Polar metabolites identified in perennial ryegrass (Lolium perenne) leaves by HILIC UPLC-MS in positive ion mode

Leaves were harvested from a large, diverse collection of perennial ryegrass genotypes, a key forage grass of temperate pastures, 60 days after transplanting in late autumn. They were snap-frozen, freeze-dried and extracted in aqueous acetonitrile. Polar compounds were separated by hydrophilic interaction chromatography and detected by high-resolution mass spectrometry. Features were matched against an in-house library.

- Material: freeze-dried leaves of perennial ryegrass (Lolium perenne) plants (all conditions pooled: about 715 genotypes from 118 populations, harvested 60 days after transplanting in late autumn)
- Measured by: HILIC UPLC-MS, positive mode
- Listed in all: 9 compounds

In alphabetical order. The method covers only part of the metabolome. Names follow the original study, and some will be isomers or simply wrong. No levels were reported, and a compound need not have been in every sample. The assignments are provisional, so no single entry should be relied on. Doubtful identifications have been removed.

- 1-Aminocyclopropanecarboxylic acid
- Asparagine
- Citrulline
- Fructose
- Galactinol
- Galactose
- Glucose
- Maltose
- Serine

Most of the identified compounds are sugars or sugar derivatives, including galactinol, the galactosyl donor for raffinose-family oligosaccharides, along with amino acids and 1-aminocyclopropanecarboxylic acid, the immediate precursor of the plant hormone ethylene. Glucose, galactose and fructose share one mass, so telling them apart rests on retention time and library matching.